**Tyrosol**

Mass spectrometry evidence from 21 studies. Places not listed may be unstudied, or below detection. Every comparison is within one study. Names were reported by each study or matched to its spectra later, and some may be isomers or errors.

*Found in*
  feces (Homo sapiens): 4 studies
  cultured cells (Komagataella phaffii): 2 studies
  cultured cells (Candida glabrata): 1 study
  feces (Felis catus): 1 study
  colostrum (Homo sapiens): 1 study
  seed (Medicago truncatula): 1 study
  cecal contents (Mus musculus): 1 study
  urine (Mus musculus): 1 study
  feces (Mus musculus): 1 study
  grain (Oryza sativa): 1 study
  cecal content (Rattus norvegicus): 1 study
  cultured cells (Saccharomyces cerevisiae): 1 study
  wine (Vitis vinifera with Saccharomyces cerevisiae): 1 study
  supragingival dental plaque (microbial community with Homo sapiens): 1 study

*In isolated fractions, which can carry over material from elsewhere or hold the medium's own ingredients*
  cultured cells, culture medium (Enterococcus faecalis): 1 study
  cultured cells, culture medium (Morganella morganii): 1 study
  cultured cells, culture medium (Proteus mirabilis): 1 study
  cultured cells, culture medium (Providencia stuartii): 1 study
  cultured cells, culture medium (Rhizopus microsporus): 1 study

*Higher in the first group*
  day 6 stationary phase vs exponential growth, control, in Saccharomyces cerevisiae cells expressing analog-sensitive PKA: 2.6-fold (n=4)
  ASN2 deletion vs wild type, both 3 h in DMEM, in Candida glabrata cells incubated in DMEM: 1.5-fold (n=6)

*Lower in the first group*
  PKA inhibited vs control, 8 h after re-feeding, in Saccharomyces cerevisiae cells expressing analog-sensitive PKA: 3.7-fold (n=4)